# PE P-16:0_16:0

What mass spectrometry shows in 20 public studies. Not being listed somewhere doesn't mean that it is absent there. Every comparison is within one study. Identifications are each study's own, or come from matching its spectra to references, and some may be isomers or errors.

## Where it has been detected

* brain (Mus musculus)  3 studies
* lung (Canis lupus familiaris)  1 study
* lung (Canis lupus familiaris with Toxocara canis)  1 study
* HCT116 cells (Homo sapiens)  1 study
* iPSC-derived brain organoids (Homo sapiens)  1 study
* HEC-1-B cells (Homo sapiens)  1 study
* saliva (Homo sapiens)  1 study
* urine (Homo sapiens)  1 study
* gingiva (Homo sapiens)  1 study
* SW1990 cells (Homo sapiens)  1 study
* breast cancer cell lines (Homo sapiens)  1 study
* skin wound (Mus musculus)  1 study
* spleen B cells (Mus musculus)  1 study
* C2C12 cells (Mus musculus)  1 study
* colon contents (Mus musculus)  1 study
* colon contents (Mus musculus with Trichinella spiralis)  1 study
* alveolar macrophages (Mus musculus)  1 study
* skeletal muscle satellite cells (Ovis aries)  1 study
* rumen contents (Ovis aries)  1 study
* left ventricle (Papio anubis)  1 study
* hippocampus (Rattus norvegicus)  1 study

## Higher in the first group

* insulin adipogenic induction vs uninduced [cultured skeletal muscle satellite cells isolated from longissimus dorsi of 1-day-old Hu sheep]: 6.4-fold (n=6)